Eicosanedioic acid

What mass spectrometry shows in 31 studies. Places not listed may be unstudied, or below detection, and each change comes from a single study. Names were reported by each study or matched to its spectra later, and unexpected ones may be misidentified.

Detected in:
  blood plasma (Homo sapiens)  14 studies
  blood serum (Mus musculus)  7 studies
  blood serum (Homo sapiens)  6 studies
  blood plasma (Mus musculus)  2 studies
  cecal contents (Mus musculus)  1 study
  fetal serum (Mus musculus)  1 study
  feces (Mus musculus)  1 study
  cecal content (Rattus norvegicus)  1 study
  blood serum (Rattus norvegicus)  1 study
  blood serum (Sus scrofa)  1 study

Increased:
  fasting blood plasma of adults in an inpatient feeding trial | ultra-processed diet vs unprocessed diet (2 weeks each, crossover) | 3.2× (n=20)

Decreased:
  human EDTA blood plasma from adults in HLA-identical sibling stem cell transplant pairs | acute GVHD onset vs no GVHD (day 90), allogeneic stem cell transplant recipients | 1.7× (n=26)
  human EDTA blood plasma from adults in HLA-identical sibling stem cell transplant pairs | transplant recipients at acute GVHD onset vs healthy sibling donors | 1.7× (n=26)
  blood serum of female Sprague-Dawley rats | six-pesticide mixture at ADI (90 days) vs untreated | 1.5× (n=10)
  feces of female C57BL/6J mice | antibiotic treatment vs untreated | 3.3× (n=8)